**Metabolites of Oldenlandia corymbosa stems (negative-mode targeted LC-MS/MS)**

Stems were dissected from flowering Oldenlandia corymbosa, a small herb of the coffee family related to the medicinal plant Oldenlandia diffusa. Tissue from several plants was pooled per sample, freeze-dried, extracted in aqueous methanol and measured by widely targeted MRM LC-MS/MS in negative ion mode.

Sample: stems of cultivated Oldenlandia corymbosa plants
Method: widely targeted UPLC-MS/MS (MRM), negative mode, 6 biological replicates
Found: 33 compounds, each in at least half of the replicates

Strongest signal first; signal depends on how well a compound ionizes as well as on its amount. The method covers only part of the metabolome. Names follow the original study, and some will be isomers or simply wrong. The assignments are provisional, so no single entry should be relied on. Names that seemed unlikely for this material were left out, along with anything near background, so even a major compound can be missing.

Deacetylasperulosidic acid methyl ester
1-O-p-Coumaroyl-beta-D-glucose
Deacetylasperulosidic acid
4-Hydroxybenzoic acid
1-(4-Hydroxybenzoyl)glucose
Deacetylasperuloside
Ursolic acid (tentative)
Asperulosidic acid
10-O-Caffeoylgeniposidic acid
2-Hydroxy-3-methylanthraquinone
Monotropein
2-Hydroxy-3-hydroxymethylanthraquinone
Cryptochlorogenic acid
Loganic acid
1-O-Vanilloylglucose
Geniposidic acid
Protocatechuic acid (tentative)
Caffeic acid
4-Hydroxybenzoic acid glucoside
Rubiadin
Vanillic acid
4-Hydroxybenzaldehyde
Hedyotisol B (tentative)
Rutin
Hedyotisol A (tentative)
Quinolinic acid
10-O-p-Coumaroylgeniposidic acid
Phenylacetic acid
6-O-p-Coumaroylscandoside methyl ester
Syringic acid
Sinapic acid
Phosphoethanolamine
Asperulosidic acid methyl ester

Iridoid glycosides are abundant, with deacetylasperulosidic acid methyl ester at the top and deacetylasperulosidic acid, deacetylasperuloside and asperulosidic acid further down. Hydroxybenzoyl and coumaroyl glucose esters are also prominent, and the anthraquinones 2-hydroxy-3-methylanthraquinone and 2-hydroxy-3-hydroxymethylanthraquinone appear at lower signal. Ion response varies by compound, so ranks describe signal, not concentration.